## Metabolites named in mouse plasma by negative-mode LC-MS in a carrageenan tail-thrombosis study

Male Kunming mice were given saline or peptide hydrolysates from three medicinal leech species by gavage for ten days, then injected intraperitoneally with carrageenan to induce tail vein thrombosis, while controls received no carrageenan. Plasma taken from the abdominal aorta was extracted with cold ethanol and profiled by reversed-phase UHPLC-Orbitrap mass spectrometry in negative ion mode. The leech peptides were prepared by pepsin and trypsin digestion of whole leeches.

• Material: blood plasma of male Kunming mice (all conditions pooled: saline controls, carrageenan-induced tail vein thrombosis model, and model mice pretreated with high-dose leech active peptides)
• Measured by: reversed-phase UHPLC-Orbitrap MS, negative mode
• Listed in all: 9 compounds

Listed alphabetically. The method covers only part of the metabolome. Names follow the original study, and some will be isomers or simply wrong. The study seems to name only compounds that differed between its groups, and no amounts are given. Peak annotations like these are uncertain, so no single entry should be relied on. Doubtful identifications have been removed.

• Chenodeoxycholic acid
• Cholic acid
• Deoxycholic acid
• EPA
• Glycochenodeoxycholic acid
• Linoleic acid
• LPE 16:0
• LPE 18:1
• LPE 20:2

The names fall into three families: free and glycine-conjugated bile acids (cholic, chenodeoxycholic, deoxycholic and glycochenodeoxycholic acid), polyunsaturated fatty acids (linoleic acid and EPA), and lysophosphatidylethanolamines. These read as a shortlist of compounds singled out in a differential analysis, not a full inventory of plasma, so the absence of other common plasma metabolites does not mean they were not detected.